## Pentose phosphate

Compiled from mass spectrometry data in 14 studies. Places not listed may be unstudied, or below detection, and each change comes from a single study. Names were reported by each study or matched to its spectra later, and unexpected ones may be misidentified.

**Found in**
- blood (Homo sapiens)  7 studies
- red blood cells (Homo sapiens)  3 studies
- cultured cells (Escherichia coli)  1 study
- urine (Homo sapiens)  1 study
- monocytes (Homo sapiens)  1 study
- saliva (Homo sapiens)  1 study
- colon (Macaca fascicularis)  1 study
- skin (Mus musculus)  1 study
- blood (Mus musculus)  1 study
- C2C12 cells (Mus musculus)  1 study
- cultured cells (Saccharomyces cerevisiae)  1 study
- cultured cells (Schizosaccharomyces pombe)  1 study

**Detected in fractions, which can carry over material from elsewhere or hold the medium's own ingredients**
- red blood cells, erythrocytes (Homo sapiens)  1 study

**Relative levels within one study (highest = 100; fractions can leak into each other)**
- Homo sapiens: red blood cells 100, blood 89, blood plasma 2
- Homo sapiens: red blood cells 100, blood 63, blood plasma 3

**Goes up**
- xylose vs glucose as carbon source — Escherichia coli K-12 cells grown in shake flasks — 4.1x (n=3)

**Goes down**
- acetate vs glucose as carbon source — Escherichia coli K-12 cells grown in shake flasks — 3.9x (n=3)
- fructose vs glucose as carbon source — Escherichia coli K-12 cells grown in shake flasks — 2.7x (n=3)
- fumarate vs glucose as carbon source — Escherichia coli K-12 cells grown in shake flasks — 3.2x (n=3)
- glucosamine vs glucose as carbon source — Escherichia coli K-12 cells grown in shake flasks — 2.1x (n=3); this study has 6 more such comparisons

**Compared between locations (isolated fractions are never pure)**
- plasma vs whole blood — Homo sapiens — 24x lower (n=4)
- red blood cells vs plasma, after 10 h fasting — Homo sapiens — 15x higher (n=4)
- red blood cells vs plasma — Homo sapiens — 20x higher (n=3)
- red blood cell fraction vs plasma — Homo sapiens — 38x higher (n=4)